**Lipid species in mouse liver by C8 LC-MS/MS (QTRAP 4000, positive ion mode)**

Hepatic lipids from wild-type chow-fed mice were extracted with methyl-tert-butyl ether and methanol and separated on a C8 reversed-phase column. Tandem mass spectra were acquired in positive ion mode on a QTRAP 4000, and lipid species were annotated by rule sets applied to the fragment spectra. The data were collected to evaluate automated lipid annotation on a lower-resolution instrument.

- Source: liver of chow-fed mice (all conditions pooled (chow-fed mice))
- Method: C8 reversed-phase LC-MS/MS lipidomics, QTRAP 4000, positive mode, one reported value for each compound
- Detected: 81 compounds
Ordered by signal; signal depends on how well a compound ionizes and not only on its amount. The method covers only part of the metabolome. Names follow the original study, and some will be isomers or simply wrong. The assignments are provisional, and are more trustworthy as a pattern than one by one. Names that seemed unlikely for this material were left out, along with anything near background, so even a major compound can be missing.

- PC 38:4
- PC 16:0_22:6
- PC 18:0_18:2
- PC 36:3
- PC 16:0_20:4
- PC 16:0_18:2
- PC 40:6
- PC 18:0_22:6
- PC 18:0_20:3
- PC 18:1_20:4
- SM with a 24:1 acyl chain
- PC 16:0_18:1
- PC 18:0_18:1
- PC 18:2_18:2
- PE 38:4
- TG 16:0_18:1_18:2
- LPC 16:0
- LPC 18:0
- SM with a 22:0 acyl chain
- SM with a 24:0 acyl chain
- PE 16:0_22:6
- TG 18:1_18:2_18:2
- PC 18:1_22:6
- PE 38:6
- SM with a 23:0 acyl chain
- TG 16:0_18:2_18:2
- PC 16:1_18:2
- SM with a 16:0 acyl chain
- TG 16:0_18:2_22:6
- TG 18:1_18:2_22:6
- TG 18:0_18:1_18:2
- TG 18:1_18:1_18:2
- PE 18:0_22:6
- PC 16:0_16:0
- LPC 20:4
- TG 18:1_18:2_20:4
- TG 16:0_18:1_22:6
- TG 16:1_18:1_18:1
- TG 16:0_18:1_18:1
- TG 18:2_18:2_22:6
- LPC 18:2
- TG 18:1_18:1_20:4
- PC 40:5
- TG 16:0_18:1_20:4
- TG 18:1_18:1_22:6
- TG 16:0_18:2_20:3
- TG 16:0_18:1_20:3
- TG 16:0_18:2_20:4
- TG 18:1_18:2_18:3
- TG 16:0_18:1_18:3
- TG 18:1_18:1_18:1
- TG 16:0_18:1_22:5
- TG 18:0_18:2_20:4
- TG 18:0_18:1_18:1
- TG 18:0_18:1_20:4
- TG 16:0_16:0_18:2
- TG 16:0_16:1_22:5
- TG 16:1_18:1_20:4
- TG 16:0_18:2_18:3
- TG 16:0_18:0_18:1
- Cer with a 24:1 acyl chain
- PE 38:5
- LPC 18:1
- LPC 22:6
- TG 18:2_18:2_18:3
- PE 16:0_20:4
- PE 18:1_22:6
- Cer with a 24:0 acyl chain
- PE 18:1_20:4
- TG 16:1_18:2_18:2
- Cer with a 23:0 acyl chain
- TG 18:0_18:0_18:1
- Cer with a 22:0 acyl chain
- TG 16:0_16:0_18:1
- LPE 18:0
- TG 16:0_16:1_20:4
- TG 16:0_16:1_22:6
- TG 16:1_18:0_18:0
- PE 18:0_18:2
- TG 16:1_18:2_18:3
- TG 16:0_18:0_18:0

Phosphatidylcholines lead the list, with sphingomyelins and many triacylglycerol species below them. Several entries, such as PC 38:4 and PE 38:4, are given only as sum compositions because their fatty acyl chains could not be resolved. Class-dependent ionization means that ranks between classes do not reflect amounts.